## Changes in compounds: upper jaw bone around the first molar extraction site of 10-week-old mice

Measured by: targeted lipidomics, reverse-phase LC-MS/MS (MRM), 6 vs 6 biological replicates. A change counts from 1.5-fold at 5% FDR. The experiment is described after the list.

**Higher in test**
Name	Factor	Consistent replicates	q
PE 34:3	9.8-fold	6/6	0.002
PE 38:3	8.8-fold	6/6	0.002
LPC 14:0	2.6-fold	6/6	0.007
PC 34:0	2.4-fold	6/6	0.002
PE 40:6	2.2-fold	6/6	0.009
PE 40:5	2-fold	6/6	0.006
TG 18:0_30:2	2-fold	6/6	0.008
TG 18:1_28:0	1.9-fold	6/6	0.003
PE 38:5	1.8-fold	6/6	0.006
TG 18:0_30:1	1.8-fold	6/6	0.004
SM 32:1	1.7-fold	6/6	0.03
TG 18:1_28:1	1.6-fold	6/6	0.04
PC 30:1	1.6-fold	6/6	0.009

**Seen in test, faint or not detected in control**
Molecule	Replicates detected
PE 34:1	5/6
PC 38:3	6/6
PC 36:0	6/6

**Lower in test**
Compound	Factor	Consistent replicates	q
TG 18:3_36:4	4.5-fold	6/6	0.04
TG 18:2_36:5	4.1-fold	6/6	0.03
TG 18:2_36:6	3.8-fold	6/6	0.03
TG 18:3_34:3	3.5-fold	6/6	0.02
TG 16:1_36:5	2.8-fold	6/6	0.03
TG 18:2_34:4	2.8-fold	6/6	0.04
TG 18:0_36:5	2.5-fold	6/6	0.02
TG 18:3_34:0	2.3-fold	6/6	0.009
TG 18:3_32:0	2.1-fold	6/6	0.002
TG 18:2_38:6	2-fold	6/6	0.03
TG 18:3_32:1	1.9-fold	6/6	0.02
TG 16:0_34:4	1.8-fold	6/6	0.009
PC O-38:5	1.7-fold	6/6	0.02
TG 16:0_38:3	1.6-fold	6/6	0.009
TG 18:3_34:1	1.6-fold	6/6	0.009
TG 22:5_32:0	1.6-fold	6/6	0.009
TG 18:2_40:6	1.6-fold	6/6	0.03
TG 16:0_38:5	1.5-fold	6/6	0.009
TG 20:1_32:0	1.5-fold	6/6	0.02
TG 16:0_40:6	1.5-fold	6/6	0.01

What differed: lymphatic endothelial cell ablation (Lyve1-DTA) vs Lyve1-tdTomato control, both after tooth extraction. Lipids were profiled by targeted LC-MS/MS in the upper jawbone around the healing first-molar extraction site of 10-week-old mice. In the test mice, a tamoxifen-inducible Lyve1-driven Cre switches on diphtheria toxin A, which kills Lyve1-expressing lymphatic endothelial cells. Controls carry the same Cre driver with a tdTomato reporter in place of the toxin. Lymphatic vessels drain fluid, cells and lipids from tissue, so their loss can change local lipid handling during bone repair.

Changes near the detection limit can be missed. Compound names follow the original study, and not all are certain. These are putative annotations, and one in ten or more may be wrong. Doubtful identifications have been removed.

Several phosphatidylethanolamines with polyunsaturated chains, such as PE 38:5, PE 40:5 and PE 40:6, are higher after lymphatic ablation. Many triacylglycerol species, especially ones carrying 18:2 or 18:3 chains, are lower. Lyve1 is also expressed by some macrophages, so the ablation may remove more than lymphatic endothelium, and the sample includes healing soft tissue and marrow as well as bone.